LPE 19:0

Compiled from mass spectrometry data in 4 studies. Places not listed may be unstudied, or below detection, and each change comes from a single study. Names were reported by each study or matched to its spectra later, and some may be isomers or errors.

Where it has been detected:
  cultured cells (Mycolicibacterium smegmatis); 2 studies
  cultured cells (Mycobacterium smegmatis); 1 study
  ovary (Mytilus edulis); 1 study
  testis (Mytilus edulis); 1 study

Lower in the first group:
  patA deletion vs wild type — Mycolicibacterium smegmatis mc2 155 cells grown to mid-log phase in 7H9 medium — 3.5-fold (n=6)